Lyxose

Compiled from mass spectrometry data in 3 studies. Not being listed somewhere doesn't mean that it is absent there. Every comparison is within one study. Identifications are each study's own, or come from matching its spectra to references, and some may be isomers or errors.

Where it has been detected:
- urine (Homo sapiens) [1 study]
- urine (Mus musculus) [1 study]
- grassland soil (microbial community) [1 study]